## Metabolites detected by GC-MS in mouse immortalized bone marrow-derived macrophages

Immortalized mouse bone marrow-derived macrophages were left untreated, stimulated with bacterial lipopolysaccharide (LPS) for 8 h, or pretreated with norbergenin before LPS. Norbergenin is a polyphenolic gallic acid derivative found in medicinal plants and used in traditional anti-inflammatory remedies. Methanol extracts of the cells were derivatized and profiled by gas chromatography-mass spectrometry. The names here are pooled across all three conditions.

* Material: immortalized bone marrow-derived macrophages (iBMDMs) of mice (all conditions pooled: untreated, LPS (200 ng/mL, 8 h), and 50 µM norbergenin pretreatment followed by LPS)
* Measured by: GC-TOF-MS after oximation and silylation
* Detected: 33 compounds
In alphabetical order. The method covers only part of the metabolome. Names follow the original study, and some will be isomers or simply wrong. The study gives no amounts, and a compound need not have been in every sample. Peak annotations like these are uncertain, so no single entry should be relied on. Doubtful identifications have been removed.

2-Oxoglutaric acid; 3-Phosphoglyceric acid; Adenine; Aspartic acid; beta-Alanine; Cholesterol; Citric acid; Creatinine; Cysteine; Fumaric acid; Glutamine; Glycerol 3-phosphate; Glycine; Hexose; Isoleucine; Itaconic acid; Lactic acid; Leucine; Lysine; Malic acid; Methionine; Ornithine; Phenylalanine; Proline; Putrescine; Pyruvic acid.
Serine; Succinic acid; Taurine; Threonine; Tyrosine; Urea; Valine.

The names cover glycolysis (3-phosphoglycerate, pyruvate, lactate), the TCA cycle (citrate, 2-oxoglutarate, succinate, fumarate, malate), amino acids, and the urea-cycle and polyamine metabolites ornithine, urea and putrescine. Itaconic acid is made by the enzyme IRG1, which LPS induces in macrophages, so its presence likely reflects the stimulated samples. No amounts are given, so the list says nothing about relative levels.